# Fetal mouse brain metabolites at embryonic day 19.5 compared with day 15.5

Whole brains from mouse embryos at embryonic day 19.5, around the time of birth, were compared with brains from embryonic day 15.5 by untargeted reverse-phase LC-MS in positive ion mode. This spans the final days of gestation, when the fetus prepares for life after birth.

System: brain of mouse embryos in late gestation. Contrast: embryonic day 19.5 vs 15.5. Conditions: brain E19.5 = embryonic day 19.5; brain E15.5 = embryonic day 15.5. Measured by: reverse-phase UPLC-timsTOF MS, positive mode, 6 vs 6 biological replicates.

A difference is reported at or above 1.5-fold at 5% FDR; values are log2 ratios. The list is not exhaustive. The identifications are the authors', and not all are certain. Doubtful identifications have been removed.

Of 42 compounds compared, 1 was higher and 4 lower in “brain E19.5” than in “brain E15.5”.

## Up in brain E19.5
name	log2 ratio
4-Pyridoxic acid	+4.7

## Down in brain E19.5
compound	log2 ratio
gamma-Glu-Tyr	-0.9
gamma-Glu-Leu	-0.9
CAR 3:0	-0.7
Carnitine	-0.7

4-Pyridoxic acid, the end product of vitamin B6 breakdown, shows by far the largest change. Carnitine, propionylcarnitine (CAR 3:0) and two gamma-glutamyl dipeptides fall modestly.